## Threonine (entries 1 to 250 of 750)

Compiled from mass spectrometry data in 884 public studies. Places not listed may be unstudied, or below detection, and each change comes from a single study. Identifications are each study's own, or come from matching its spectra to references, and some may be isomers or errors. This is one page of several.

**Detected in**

- blood plasma (Homo sapiens)  50 studies
- feces (Mus musculus)  44 studies
- blood serum (Mus musculus)  43 studies
- blood serum (Homo sapiens)  41 studies
- feces (Homo sapiens)  38 studies
- liver (Mus musculus)  30 studies
- urine (Homo sapiens)  16 studies
- blood plasma (Mus musculus)  16 studies
- blood serum (Rattus norvegicus)  14 studies
- cecal contents (Mus musculus)  13 studies
- colon contents (Mus musculus)  13 studies
- heart (Mus musculus)  10 studies
- rumen fluid (Bos taurus)  8 studies
- leaf (Arabidopsis thaliana)  7 studies
- blood (Homo sapiens)  7 studies
- brain (Mus musculus)  7 studies
- cultured cells (Saccharomyces cerevisiae)  6 studies
- bone marrow-derived macrophages (Mus musculus)  5 studies
- kidney (Mus musculus)  5 studies
- cecal contents (Rattus norvegicus)  5 studies
- feces (Rattus norvegicus)  5 studies
- liver (Rattus norvegicus)  5 studies
- cultured cells (Staphylococcus aureus)  5 studies
- cultured cells (Chlamydomonas reinhardtii)  4 studies
- cultured cells (Escherichia coli)  4 studies
- cecal contents (Gallus gallus)  4 studies
- saliva (Homo sapiens)  4 studies
- RAW264.7 cells (Mus musculus)  4 studies
- hippocampus (Mus musculus)  4 studies
- colon (Mus musculus)  4 studies
- gastrocnemius muscle (Mus musculus)  4 studies
- longissimus dorsi muscle (Ovis aries)  4 studies
- blood serum (Sus scrofa)  4 studies
- root (Arabidopsis thaliana)  3 studies
- blood plasma (Bos taurus)  3 studies
- blood serum (Bos taurus)  3 studies
- milk (Bos taurus)  3 studies
- larva (Danio rerio)  3 studies
- head (Drosophila melanogaster)  3 studies
- HEK293 cells (Homo sapiens)  3 studies
- colon (Homo sapiens)  3 studies
- breast milk (Homo sapiens)  3 studies
- red blood cells (Homo sapiens)  3 studies
- intestinal contents (Mus musculus)  3 studies
- tuber (Solanum tuberosum)  3 studies
- cultured cells (Thalassiosira pseudonana)  3 studies
- leaf (Arabidopsis thaliana with Pseudomonas syringae)  2 studies
- shoot (Arabidopsis thaliana)  2 studies
- cultured cells (Bacillus siamensis)  2 studies
- feces (Bos taurus)  2 studies
- rectal contents (Bos taurus)  2 studies
- leaf (Camellia sinensis)  2 studies
- cultured cells (Candida albicans)  2 studies
- cultured cells (Candida glabrata)  2 studies
- seed (Chenopodium quinoa)  2 studies
- cultured cells (Chlorella sp.)  2 studies
- intestinal contents (Cyprinus carpio)  2 studies
- liver (Eleutheronema tetradactylum)  2 studies
- blood plasma (Gallus gallus)  2 studies
- blood serum (Gallus gallus)  2 studies
- root (Glycine max)  2 studies
- seed (Glycine max)  2 studies
- nasal lavage fluid (Homo sapiens)  2 studies
- seminal plasma (Homo sapiens)  2 studies
- MDA-MB-231 cells (Homo sapiens)  2 studies
- U2OS cells (Homo sapiens)  2 studies
- A549 cells (Homo sapiens)  2 studies
- AGS cells (Homo sapiens)  2 studies
- cerebrospinal fluid (Homo sapiens)  2 studies
- Jurkat cells (Homo sapiens)  2 studies
- THP-1 cells (Homo sapiens)  2 studies
- HepG2 cells (Homo sapiens)  2 studies
- intestinal contents (Larimichthys crocea)  2 studies
- promastigotes (Leishmania donovani)  2 studies
- shoot (Lotus japonicus)  2 studies
- blood plasma (Macaca mulatta with Plasmodium knowlesi)  2 studies
- root (Medicago sativa)  2 studies
- bone marrow-derived dendritic cells (Mus musculus)  2 studies
- testis (Mus musculus)  2 studies
- cerebral cortex (Mus musculus)  2 studies
- quadriceps muscle (Mus musculus)  2 studies
- embryonic fibroblasts (Mus musculus)  2 studies
- leaf (Nicotiana tabacum)  2 studies
- liver (Oncorhynchus mykiss)  2 studies
- seed (Oryza sativa)  2 studies
- grain (Oryza sativa)  2 studies
- blood plasma (Ovis aries)  2 studies
- blood serum (Ovis aries)  2 studies
- cultured cells (Pseudomonas putida)  2 studies
- blood plasma (Rattus norvegicus)  2 studies
- esophagus (Rattus norvegicus)  2 studies
- kidney (Rattus norvegicus)  2 studies
- cultured cells (Schizosaccharomyces pombe)  2 studies
- leaf (Solanum lycopersicum)  2 studies
- cultured cells (Streptococcus pneumoniae)  2 studies
- heart (Sus scrofa)  2 studies
- blood plasma (Sus scrofa)  2 studies
- feces (Sus scrofa)  2 studies
- bloodstream form (Trypanosoma brucei)  2 studies
- leaf (Vitis vinifera)  2 studies
- cultured cells (Acidithiobacillus ferrooxidans)  1 study
- cultured cells (Acinetobacter baumannii)  1 study
- intestinal contents (Acrossocheilus fasciatus)  1 study
- leaf (Agave americana)  1 study
- skin (Ahaetulla prasina)  1 study
- cultured cells (Alexandrium pacificum)  1 study
- leaf (Amaranthus caudatus)  1 study
- seed (Amaranthus caudatus)  1 study
- leaf (Amaranthus cruentus)  1 study
- seed (Amaranthus cruentus)  1 study
- leaf (Amaranthus hypochondriacus)  1 study
- seed (Amaranthus hypochondriacus)  1 study
- feces (Andrias davidianus)  1 study
- whole body (Anopheles coluzzii with Plasmodium falciparum)  1 study
- embryo (Anopheles gambiae)  1 study
- brain (Apis mellifera)  1 study
- abdomen (Apis mellifera)  1 study
- hindgut (Apis mellifera)  1 study
- liver (Aquarana catesbeiana)  1 study
- leaf (Arabidopsis lyrata)  1 study
- leaf (Arabidopsis thaliana with Botrytis cinerea)  1 study
- seedling (Arabidopsis thaliana)  1 study
- cell suspension culture (Arabidopsis thaliana)  1 study
- aerial parts (Arabidopsis thaliana)  1 study
- seed (Arabidopsis thaliana)  1 study
- root (Arachis hypogaea)  1 study
- shoot (Arachis hypogaea)  1 study
- mycelium (Aspergillus fumigatus)  1 study
- conidia (Aspergillus nidulans)  1 study
- polyp (Aurelia coerulea)  1 study
- polyp (Aurelia coerulea with Bacillus paramycoides)  1 study
- fruiting body (Auricularia heimuer)  1 study
- grain (Avena sativa)  1 study
- coelomic fluid (Azumapecten farreri)  1 study
- cultured cells (Bacteria)  1 study
- taproot (Beta vulgaris)  1 study
- brain (Bombus terrestris)  1 study
- hemolymph (Bombus terrestris)  1 study
- whole organism (Bombyx mori)  1 study
- whole larva (Bombyx mori)  1 study
- lung (Bos grunniens)  1 study
- rumen fluid (Bos grunniens)  1 study
- liver (Bos taurus)  1 study
- rumen epithelium (Bos taurus)  1 study
- jejunal contents (Bos taurus)  1 study
- colostrum (Bos taurus)  1 study
- mammary epithelial cells (Bos taurus)  1 study
- mammary gland (Bos taurus)  1 study
- mesophyll cells (Brassica napus)  1 study
- guard cells (Brassica napus)  1 study
- shoot (Brassica napus)  1 study
- root (Brassica rapa)  1 study
- whole organism (Caenorhabditis elegans)  1 study
- young adult (Caenorhabditis elegans)  1 study
- copepodite (Calanus helgolandicus with Calanus finmarchicus)  1 study
- tea infusion (Camellia sinensis)  1 study
- cultured cells (Candidatus Fonsibacter ubiquis)  1 study
- blood plasma (Canis lupus familiaris)  1 study
- ovary (Canis lupus familiaris)  1 study
- blood serum (Canis lupus familiaris)  1 study
- blood plasma (Capra hircus)  1 study
- skeletal muscle (Capra hircus)  1 study
- skin (Capra hircus)  1 study
- rumen fluid (Capra hircus)  1 study
- testis (Capra hircus)  1 study
- rectal contents (Capra hircus)  1 study
- milk (Capra hircus)  1 study
- feces (Capra hircus)  1 study
- blood serum (Capra hircus)  1 study
- ovary (Capra hircus)  1 study
- uterus (Capra hircus)  1 study
- pericarp (Capsicum annuum)  1 study
- placenta (Capsicum annuum)  1 study
- feces (Cervus elaphus)  1 study
- antler tip mesenchyme (Cervus nippon)  1 study
- seed (Chenopodium album)  1 study
- seed (Chenopodium formosanum)  1 study
- cultured cells (Chlorella)  1 study
- Vero cells (Chlorocebus aethiops)  1 study
- pistil (Clematis)  1 study
- sperm (Crassostrea gigas)  1 study
- oocytes (Crassostrea gigas)  1 study
- CHO cells (Cricetulus griseus)  1 study
- needle (Cryptomeria fortunei)  1 study
- leaf (Cucumis sativus)  1 study
- root (Cucurbita pepo)  1 study
- hindgut (Cyprinus carpio)  1 study
- hindgut (Cyprinus carpio with Aeromonas hydrophila)  1 study
- xylem (Dalbergia odorifera)  1 study
- larva (Danio rerio with Streptococcus pneumoniae)  1 study
- tuber (Dioscorea polystachya)  1 study
- cultured cells (Ditylum sp.)  1 study
- whole body (Drosophila melanogaster)  1 study
- hemolymph (Drosophila melanogaster)  1 study
- muscle (Drosophila melanogaster)  1 study
- cultured cells (Dunaliella sp.)  1 study
- brain (Eleutheronema tetradactylum)  1 study
- intestine (Eleutheronema tetradactylum)  1 study
- biofilm (Enterococcus faecalis)  1 study
- epidermis (Epinephelus fuscoguttatus x Epinephelus lanceolatus)  1 study
- milk (Equus asinus)  1 study
- blood plasma (Equus caballus)  1 study
- milk (Equus caballus)  1 study
- cultured cells (Euglena gracilis)  1 study
- hemolymph (Euprymna scolopes)  1 study
- blood serum (Felis catus)  1 study
- feces (Felis catus)  1 study
- root (Fragaria x ananassa)  1 study
- mycelium (Fusarium oxysporum)  1 study
- lung (Gallus gallus)  1 study
- lung (Gallus gallus with Avian orthoavulavirus 1)  1 study
- blood plasma (Gallus gallus with Mycoplasma synoviae)  1 study
- intestinal contents (Gallus gallus)  1 study
- seminal plasma (Gallus gallus)  1 study
- breast muscle (Gallus gallus)  1 study
- cecum (Gallus gallus)  1 study
- feces (Gallus gallus)  1 study
- liver (Gallus gallus)  1 study
- subcutaneous adipose tissue (Gallus gallus domesticus)  1 study
- fruit flesh (Garcinia mangostana)  1 study
- trophozoites (Giardia duodenalis)  1 study
- trophozoites (Giardia duodenalis with Giardia lamblia virus)  1 study
- hemolymph (Glossina morsitans morsitans)  1 study
- hypocotyl (Glycine max with Rhizoctonia solani)  1 study
- fermented soybean (Glycine max)  1 study
- tempeh (Glycine max with Rhizopus sp.)  1 study
- leaf (Glycine max)  1 study
- stem (Glycine max)  1 study
- leaf (Glycine soja)  1 study
- cultured cells (Hannaella zeae)  1 study
- cultured cells (Helicobacter pylori)  1 study
- peripheral blood mononuclear cells (Homo sapiens)  1 study
- erythroblasts (Homo sapiens)  1 study
- liver (Homo sapiens)  1 study
- iPSC-derived cardiomyocytes (Homo sapiens)  1 study
- T47D cells (Homo sapiens)  1 study
- HCCLM3 cells (Homo sapiens)  1 study
- HAP1 cells (Homo sapiens)  1 study
- colorectal tumor (Homo sapiens)  1 study
- carotid atherosclerotic plaque (Homo sapiens)  1 study
- granulosa cells (Homo sapiens)  1 study
- KGN cells (Homo sapiens)  1 study
- follicular fluid (Homo sapiens)  1 study
- NCI-H28 cells (Homo sapiens)  1 study
- vaginal secretion (Homo sapiens)  1 study
- iPSC-derived neural cells (Homo sapiens)  1 study
- vagina (Homo sapiens)  1 study
- brain organoids (Homo sapiens)  1 study
- HCT116 cells (Homo sapiens)  1 study
- Huh7 cells (Homo sapiens)  1 study